Metabolites in jejunal content of beef cattle finished on a high-concentrate diet (positive ion mode)

Jejunal content was sampled from finishing beef cattle on a high-concentrate diet with no supplement. These animals served as the control group in a trial of an alkaline mineral complex given as a feed additive. Jejunal digesta combines dietary material, bile and other host secretions, and the resident microbiota. Positive-mode electrospray favours basic and zwitterionic compounds such as amino acids, choline derivatives and lysophospholipids.

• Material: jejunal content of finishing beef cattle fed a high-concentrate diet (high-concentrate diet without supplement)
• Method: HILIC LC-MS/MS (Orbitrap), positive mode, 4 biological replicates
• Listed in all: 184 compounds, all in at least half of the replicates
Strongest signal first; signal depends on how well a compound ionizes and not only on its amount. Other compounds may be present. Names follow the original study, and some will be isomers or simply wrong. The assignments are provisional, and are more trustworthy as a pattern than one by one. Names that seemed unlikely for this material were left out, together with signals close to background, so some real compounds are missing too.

• LPC 18:0
• LPC 16:0
• Glycodeoxycholic acid
• Choline
• Creatine
• LPC 18:2
• Betaine
• Taurochenodeoxycholic acid
• Glycerophosphocholine
• Hypoxanthine
• Leucine
• LPC 15:0
• PE 18:0_18:2
• Carnitine
• PC 36:3
• Phenylalanine
• CAR 2:0
• GABA
• Valine
• LPC 20:4
• Proline
• PC 18:1_18:3
• 3-Aminoisobutyric acid
• Histamine
• PC 18:0_20:4
• Nicotinamide
• SPB 18:0;O2
• Isoleucine
• Sphingosine
• PC 18:1_18:1
• Tyrosine
• Cytosine
• Methionine
• Ala-Arg
• Tryptophan
• Citrulline
• Taurine
• Phosphocholine
• Thiamine
• CAR 18:2
• CAR 4:0
• LPC 16:1
• Glycocholic acid
• Ile-Phe
• Threonine
• Lys-Ala
• CAR 3:0
• Creatinine
• Ile-Pro
• Phe-Val
• Histidine
• Pro-Phe
• LPE 18:0
• 2-Piperidone
• N6,N6,N6-Trimethyllysine: seen in 3 of 4
• Alanine
• Lys-Glu
• 3-Ureidoisobutyric acid
• Ile-Gln
• 2-Aminobutyric acid
• Val-Arg
• Pro-Ala
• 4-Guanidinobutanoic acid
• Leu-Lys
• Arg-Leu
• Ile-Leu: seen in 3 of 4
• Arg-Thr
• MG 16:0
• Arg-Pro
• Ser-Leu
• Trimethylamine N-oxide
• Ala-Ala
• Glycine
• Lys-Pro
• 3-Methylhistidine
• Pro-Val
• Thr-Pro
• 1-Methylhistidine
• Gln-Lys
• 7-Methylguanine
• Val-Ala
• Val-Gln
• Adenosine
• Thr-Leu
• His-Glu
• Arg-Ala
• LPC 18:1
• 5'-Methylthioadenosine
• Val-Gly
• Gly-Leu
• CAR 8:0
• His-Arg
• Thr-Arg
• Phe-Pro
• His-Pro
• Leu-Ala
• Phe-Thr
• Pyridoxal
• LPC 18:3
• Inosine
• Arg-Phe
• N-Acetylarginine
• His-Leu
• Dihydrothymine
• Ser-Pro
• Phe-Arg
• Serine
• Ile-Asn
• His-Ala
• His-Lys
• CAR 16:0
• Tyr-Pro
• Leu-Phe
• Hypotaurine
• Ala-Pro
• Glu-Lys
• Deoxycholic acid
• Ala-Gln
• Ala-Thr
• Pro-Hyp
• Arg-Met
• N-Acetylputrescine
• His-Val
• Met-Pro
• Phe-Phe
• Phe-Gly
• Tyramine
• Thr-Thr
• His-Gln
• Ser-Val
• Leu-Met
• Imidazoleacetic acid
• Kynurenine
• His-Gly
• Guanosine
• Pro-Gly
• LPC 17:0: seen in 3 of 4
• His-Ser
• CAR 6:0
• PC 18:0: seen in 3 of 4
• His-Thr
• Guanine
• Cytidine
• Pro-Met
• Indole-3-acetic acid
• Gly-Tyr
• Phe-Ala
• Deoxyinosine
• Ile-Trp
• Phe-Asp
• Thr-Gln
• Met-Arg
• CAR 10:0
• Phe-Trp
• Pro-Pro
• Stachydrine
• Trp-Thr
• Val-Trp
• Urobilin: seen in 3 of 4
• Leu-Val
• Deoxyguanosine
• 1-Methylguanosine: seen in 3 of 4
• Phenylacetylglutamine
• Phe-Lys
• Glu-Arg
• Gly-Met: seen in 3 of 4
• Aspartic acid: seen in 3 of 4
• Thr-Lys
• Tyr-Ile
• Deoxycytidine
• Hyp-Pro
• Ala-Trp: seen in 3 of 4
• Ser-Ser
• Val-Met
• Tyr-Val: seen in 3 of 4
• CAR 14:0: seen in 3 of 4
• Glycolithocholic acid: seen in 3 of 4
• Trp-Met: seen in 2 of 4
• Val-Tyr
• Val-Val
• Riboflavin: seen in 3 of 4
• Val-Phe: seen in 2 of 4
• Tyr-Phe: seen in 2 of 4
• CAR 16:1: seen in 2 of 4

Lysophosphatidylcholines and conjugated bile acids, led by glycodeoxycholic and taurochenodeoxycholic acid, rank near the top, consistent with bile and phospholipid digestion in the upper small intestine. Choline, betaine and glycerophosphocholine are also prominent. The long tail of short dipeptides alongside free amino acids reflects protein hydrolysis in the lumen.